FA 22:5

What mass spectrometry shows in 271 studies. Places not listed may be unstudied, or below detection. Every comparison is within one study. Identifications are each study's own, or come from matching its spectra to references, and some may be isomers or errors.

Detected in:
* blood plasma (Homo sapiens): 27 studies
* blood serum (Homo sapiens): 23 studies
* blood serum (Mus musculus): 23 studies
* feces (Mus musculus): 19 studies
* feces (Homo sapiens): 13 studies
* liver (Mus musculus): 10 studies
* heart (Mus musculus): 7 studies
* colon contents (Mus musculus): 5 studies
* blood plasma (Mus musculus): 5 studies
* cecal contents (Mus musculus): 4 studies
* brain (Mus musculus): 4 studies
* blood serum (Rattus norvegicus): 4 studies
* blood plasma (Bos taurus): 3 studies
* breast milk (Homo sapiens): 3 studies
* gastrocnemius muscle (Mus musculus): 3 studies
* blood plasma (Rattus norvegicus): 3 studies
* blood serum (Bos taurus): 2 studies
* cecal contents (Gallus gallus): 2 studies
* HCT116 cells (Homo sapiens): 2 studies
* HEK293 cells (Homo sapiens): 2 studies
* colorectal tumor (Homo sapiens): 2 studies
* intestinal contents (Larimichthys crocea): 2 studies
* bone marrow-derived dendritic cells (Mus musculus): 2 studies
* hippocampus (Mus musculus): 2 studies
* hepatocellular carcinoma (Mus musculus): 2 studies
* cerebral cortex (Mus musculus): 2 studies
* quadriceps muscle (Mus musculus): 2 studies
* blood plasma (Ovis aries): 2 studies
* liver (Rattus norvegicus): 2 studies
* blood serum (Sus scrofa): 2 studies
* skin (Anas platyrhynchos): 1 study
* liver (Aquarana catesbeiana): 1 study
* coelomic fluid (Azumapecten farreri): 1 study
* jejunum (Bos grunniens): 1 study
* jejunum (Bos grunniens with Escherichia coli): 1 study
* jejunum (Bos grunniens with Escherichia coli with Pediococcus pentosaceus): 1 study
* colostrum (Bos taurus): 1 study
* copepodite (Calanus helgolandicus with Calanus finmarchicus): 1 study
* blood plasma (Canis lupus familiaris): 1 study
* liver (Canis lupus familiaris): 1 study
* lung (Canis lupus familiaris): 1 study
* lung (Canis lupus familiaris with Toxocara canis): 1 study
* liver (Capra hircus): 1 study
* blood serum (Capra hircus): 1 study
* ovary (Capra hircus): 1 study
* uterus (Capra hircus): 1 study
* antler tip mesenchyme (Cervus nippon): 1 study
* sperm (Crassostrea gigas): 1 study
* oocytes (Crassostrea gigas): 1 study
* CHO cells (Cricetulus griseus): 1 study
* intestinal contents (Cyprinus carpio): 1 study
* hepatopancreas (Eriocheir sinensis): 1 study
* feces (Felis catus): 1 study
* lung (Gallus gallus): 1 study
* lung (Gallus gallus with Avian orthoavulavirus 1): 1 study
* cecum (Gallus gallus): 1 study
* blood (Homo sapiens): 1 study
* HONE-1 cells (Homo sapiens): 1 study
* myometrium (Homo sapiens): 1 study
* iPSC-derived neural cells (Homo sapiens): 1 study
* HEK293T cells (Homo sapiens): 1 study
* skeletal muscle (Homo sapiens): 1 study
* heart left ventricle (Homo sapiens): 1 study
* colostrum (Homo sapiens): 1 study
* HK-2 cells (Homo sapiens): 1 study
* diabetic foot ulcer (Homo sapiens with Staphylococcus aureus): 1 study
* AGS cells (Homo sapiens): 1 study
* NCI-H460 cells (Homo sapiens): 1 study
* HEC-1-B cells (Homo sapiens): 1 study
* tear fluid (Homo sapiens): 1 study
* N/TERT-1 cells (Homo sapiens): 1 study
* 786-O xenograft tumor (Homo sapiens with Mus musculus): 1 study
* kidney (Homo sapiens): 1 study
* bronchial epithelial lining fluid (Homo sapiens): 1 study
* Ramos cells (Homo sapiens): 1 study
* B cells (Homo sapiens with Human gammaherpesvirus 4): 1 study
* PC-3M cells (Homo sapiens): 1 study
* lung (Homo sapiens): 1 study
* skin (Homo sapiens): 1 study
* patient-derived xenograft tumor (Homo sapiens with Mus musculus): 1 study
* breast tumor (Homo sapiens): 1 study
* leukocytes (Homo sapiens): 1 study
* uterine fluid (Homo sapiens): 1 study
* MCF-7 cells (Homo sapiens): 1 study
* MDA-MB-231 cells (Homo sapiens): 1 study
* activated T cells (Homo sapiens): 1 study
* esophageal squamous cell carcinoma cells (Homo sapiens): 1 study
* glioblastoma xenograft (Homo sapiens with Mus musculus): 1 study
* brain organoids (Homo sapiens): 1 study
* cerebral cortex (Homo sapiens): 1 study
* corpus callosum (Homo sapiens): 1 study
* PANC-1 cells (Homo sapiens): 1 study
* SW1990 cells (Homo sapiens): 1 study
* pancreas (Homo sapiens): 1 study
* Panc 10.05 cells (Homo sapiens): 1 study
* ISE6 cells (Ixodes scapularis): 1 study
* ISE6 cells (Ixodes scapularis with Anaplasma phagocytophilum): 1 study
* ISE6 cells (Ixodes scapularis with Borrelia burgdorferi): 1 study
* ISE6 cells (Ixodes scapularis with Rickettsia buchneri): 1 study
* anterior insular cortex (Macaca fascicularis): 1 study
* parietal cortex (Macaca fascicularis): 1 study
* primary visual cortex (Macaca fascicularis): 1 study
* colon (Macaca fascicularis): 1 study
* intestinal contents (Micropterus salmoides): 1 study
* intestinal contents (Mus musculus): 1 study
* glioblastoma (Mus musculus): 1 study
* cecal contents (Mus musculus with Clostridioides difficile): 1 study
* ileal contents (Mus musculus): 1 study
* feces (Mus musculus with Romboutsia ilealis): 1 study
* sperm (Mus musculus): 1 study
* tumor-associated macrophages (Mus musculus): 1 study
* femur (Mus musculus): 1 study
* heart left ventricle (Mus musculus): 1 study
* bone marrow-derived osteoclasts (Mus musculus): 1 study
* RAW264.7 cells (Mus musculus): 1 study
* jejunum (Mus musculus): 1 study
* medial prefrontal cortex (Mus musculus): 1 study
* frontal lobe (Mus musculus): 1 study
* skin wound (Mus musculus): 1 study
* skin (Mus musculus): 1 study
* inguinal white adipose tissue (Mus musculus): 1 study
* tear fluid (Mus musculus): 1 study
* MSIE cells (Mus musculus): 1 study
* colon (Mus musculus): 1 study
* C2C12 cells (Mus musculus): 1 study
* intestine (Mus musculus): 1 study
* hepatocytes (Mus musculus): 1 study
* lung (Mus musculus): 1 study
* colonic contents (Mus musculus): 1 study
* brown adipocytes (Mus musculus): 1 study
* inner ear (Mus musculus): 1 study
* lens fiber cells (Mus musculus): 1 study
* epididymal white adipose tissue (Mus musculus): 1 study
* skeletal muscle (Mus musculus): 1 study
* visceral white adipose tissue (Mus musculus): 1 study
* embryonic stem cells (Mus musculus): 1 study
* prostate (Mus musculus): 1 study
* placenta (Mus musculus): 1 study
* fetal serum (Mus musculus): 1 study
* brown adipose tissue (Mus musculus): 1 study
* kidney (Mus musculus): 1 study
* embryonic fibroblasts (Mus musculus): 1 study
* testis (Mus musculus): 1 study
* bone marrow-derived macrophages (Mus musculus): 1 study
* macrophages (Mus musculus): 1 study
* retina (Mus musculus): 1 study
* striatum (Mus musculus): 1 study
* bone marrow monocytes (Mus musculus): 1 study
* abdominal aorta (Oryctolagus cuniculus): 1 study
* skeletal muscle satellite cells (Ovis aries): 1 study
* cecal content (Rattus norvegicus): 1 study
* esophagus (Rattus norvegicus): 1 study
* intestinal contents (Siniperca chuatsi): 1 study
* blood plasma (Sus scrofa): 1 study
* feces (Sus scrofa): 1 study
* biceps femoris muscle (Sus scrofa): 1 study
* backfat (Sus scrofa): 1 study
* heart (Sus scrofa): 1 study
* liver (Sus scrofa): 1 study

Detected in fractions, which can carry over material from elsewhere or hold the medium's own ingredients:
* Huh7 cells, Golgi apparatus (Homo sapiens): 1 study

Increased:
* 10 mM lactic acid vs control medium (12 days), in human T cells expanded in culture from peripheral blood mononuclear cells after anti-CD3/CD28 activation: 3.5-fold (n=4)
* spontaneously hypertensive rats vs Wistar-Kyoto rats, in blood plasma of 40-week-old rats: 2.2-fold (n=6)
* acute GvHD onset vs no GvHD, both after allogeneic stem cell transplant, in EDTA blood plasma of adults: 2.7-fold (n=12)
* transplant recipients at acute GvHD onset vs healthy sibling donors, in EDTA blood plasma of adults: 2.9-fold (n=12)
* intratracheal LPS (8 h) vs saline, in serum of male C57BL/6 mice: 2.7-fold (n=5)
* cefaclor exposure vs no antibiotic, in feces of male C57BL/6J mice: 2-fold (n=10)
* alimentary small cell lymphoma vs healthy, in feces of pet cats: 9.5-fold (n=11)
* infants vs their mothers, in human feces: 2.4-fold (n=65)
* inflammatory bowel disease vs healthy controls, in human feces: 6.4-fold (n=43)
* subarachnoid hemorrhage vs sham (24 h), in colon feces of adult male C57BL/6J mice: 1.8-fold (n=7)
* Gsdme knockout vs wild type, both 14 days after cardiotoxin injury, in gastrocnemius muscle of male mice 14 days after cardiotoxin injury: 2.4-fold (n=5)
* 2 mM butyrate (2 days) vs untreated, in immortalized mouse small intestinal epithelial (MSIE) cells: 2-fold (n=4)
* Hi-MYC vs wild type, both on control diet, in dorsolateral prostate lobes of 24-week-old FVB mice: 7.6-fold (n=6)
* Hi-MYC vs wild type, both on high-fat diet, in dorsolateral prostate lobes of 24-week-old FVB mice: 11-fold (n=6)
* insulin adipogenic induction vs uninduced, in cultured skeletal muscle satellite cells isolated from longissimus dorsi of 1-day-old Hu sheep: 2.3-fold (n=6)
* acute wound edge day 7 vs unwounded skin, in skin biopsies from the lower leg of older human adults: 4.8-fold (n=13)
* acute wound edge day 7 vs day 1, in skin biopsies from the lower leg of older human adults: 2.7-fold (n=13)
* chronic venous ulcer edge vs unwounded skin, in skin biopsies from the lower leg of older human adults: 4.3-fold (n=9)
* IDH1 R132H vs IDH1 wild-type, in endoplasmic reticulum-enriched fractions from human U251 glioma cells: 1.8-fold (n=3)

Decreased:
* balloon-injury atherosclerosis vs sham operation, in abdominal aorta of New Zealand white rabbits: 2.1-fold (n=6)
* ketogenic diet vs control purified diet, at baseline (0 h), in blood serum of mice: 1.6-fold (n=5)
* ketogenic diet vs chow, at baseline (0 h), in blood serum of mice: 1.9-fold (n=5)
* non-functioning pituitary neuroendocrine tumor vs healthy, in human blood serum: 2.1-fold (n=17)
* Xuanbai Chengqi Decoction vs no treatment, both after intratracheal LPS, in serum of male Wistar rats: 1.6-fold (n=6)
* heifers vs growing heifers, both under normal conditions, in blood serum of Holstein dairy cattle: 1.6-fold (n=6)
* lactating cows vs heifers, both under normal conditions, in blood serum of Holstein dairy cattle: 4.3-fold (n=6)
* end-stage renal disease vs healthy, in blood serum of adults: 2.1-fold (n=68)
* day 7 vs day 2 on chick CAM, cryopreserved fragments, in human metastatic triple-negative breast cancer patient-derived xenograft tumour tissue: 2.5-fold (n=3)
* chick CAM engraftment vs ex vivo slice culture, day 7, in human primary triple-negative breast cancer patient-derived xenograft tumour tissue: 2-fold (n=3)
* brown adipocyte-like differentiation (96 h) vs undifferentiated, wild type, in mouse C2C12 cells: 2.3-fold (n=3)
* A769662 (8 h) vs DMSO, in SV40 large T-immortalized mouse embryonic fibroblasts: 2.1-fold (n=3)
* A769662 plus erastin vs erastin alone (8 h), in SV40 large T-immortalized mouse embryonic fibroblasts: 2.2-fold (n=3)
* paeonol 50 mg/kg vs vehicle, both with 3% DSS colitis, in feces of male BALB/c mice: 1.9-fold (n=7)
* paeonol 100 mg/kg vs vehicle, both with 3% DSS colitis, in feces of male BALB/c mice: 2.3-fold (n=8)
* sulfasalazine 500 mg/kg vs vehicle, both with 3% DSS colitis, in feces of male BALB/c mice: 1.6-fold (n=8)
* antibiotic treatment vs untreated, in feces of female C57BL/6J mice: 6.4-fold (n=8)
* two-hit HFpEF (high-fat diet + L-NAME) vs control, in heart tissue of mice: 1.5-fold (n=3)
* nicotinamide riboside chow (8 weeks) vs control chow, Taz knockout, in heart of mice: 1.8-fold (n=6)
* ERRα knockout vs wild type, in hearts of 15-week-old male FVB mice: 1.5-fold (n=8)
* myocardial ischemia-reperfusion (infarct border zone) vs sham, in left ventricular myocardium of male C57BL/6J mice: 1.9-fold (n=8)
* LPS-induced sepsis vs untreated, in intestine of C57BL/6 mice: 5.2-fold (n=7)
* high-fat diet vs normal control chow, in kidneys of 8-month-old female C57BL/6J mice: 1.7-fold (n=3)
* PDAC tumor vs non-tumor pancreatic tissue, in pancreatic tissue from patients with pancreatic ductal adenocarcinoma: 4.6-fold (n=33)

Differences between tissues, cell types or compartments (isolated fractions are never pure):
* ipsilateral vs contralateral hemisphere, 4 weeks after stroke, in brain tissue (cortex, hippocampus and thalamus) of male C57BL/6J mice: 1.8-fold higher (n=7)